## Dexpanthenol

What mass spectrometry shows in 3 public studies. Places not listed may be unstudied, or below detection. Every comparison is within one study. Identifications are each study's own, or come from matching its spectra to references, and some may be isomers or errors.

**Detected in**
feces (Homo sapiens) — 2 studies

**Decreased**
transplant recipients without GvHD (day 90) vs healthy sibling donors — EDTA blood plasma of adults — 2.5x (n=31)
transplant recipients at acute GvHD onset vs healthy sibling donors — EDTA blood plasma of adults — 3.5x (n=12)